Title: Leaf polar metabolites of Arabidopsis thaliana Col-0 after stepwise acclimation to 25 mM NaCl versus no added salt

Arabidopsis thaliana Col-0 plants in potting soil were irrigated with nutrient solution whose NaCl content was raised from 10 to 25 mM after 4 days, then held at 25 mM until harvest. Controls received no added NaCl. Rosette-leaf polar metabolites were profiled by GC-TOF-MS.

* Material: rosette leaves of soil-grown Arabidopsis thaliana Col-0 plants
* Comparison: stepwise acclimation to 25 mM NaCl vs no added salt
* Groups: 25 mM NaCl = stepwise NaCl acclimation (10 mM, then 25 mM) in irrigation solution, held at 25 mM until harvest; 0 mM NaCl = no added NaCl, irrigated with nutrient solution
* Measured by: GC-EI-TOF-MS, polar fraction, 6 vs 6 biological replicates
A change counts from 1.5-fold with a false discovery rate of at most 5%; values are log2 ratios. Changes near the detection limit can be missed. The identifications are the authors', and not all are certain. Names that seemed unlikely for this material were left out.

Of 34 compounds compared, 7 were higher and 8 lower in “25 mM NaCl” than in “0 mM NaCl”.

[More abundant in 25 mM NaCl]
Raffinose: +2.0, 6/6 agree, q=0.04; Galactinol: +1.3, 6/6 agree, q=0.001; Putrescine: +1.1, 6/6 agree, q=0.006; Threonine: +0.9, 6/6 agree, q=8e-06; Glycine: +0.7, 6/6 agree, q=0.01; Valine: +0.7, 6/6 agree, q=0.002; Phenylalanine: +0.6, 6/6 agree, q=0.002.

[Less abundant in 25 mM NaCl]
Fumaric acid: -3.1, 6/6 agree, q=4e-08; Phosphate: -2.3, 6/6 agree, q=4e-08; Succinic acid: -1.7, 6/6 agree, q=1e-06; Malic acid: -1.6, 6/6 agree, q=2e-07; Stearic acid: -0.9, 6/6 agree, q=1e-05; Palmitic acid: -0.8, 6/6 agree, q=4e-05; cis-Aconitic acid: -0.6, 6/6 agree, q=0.002; Fructose: -0.6, 6/6 agree, q=0.02.

Raffinose and its precursor galactinol rise, together with putrescine and several amino acids. Raffinose-family sugars are associated with osmotic and abiotic stress tolerance. Fumaric, succinic, malic and cis-aconitic acids and phosphate fall.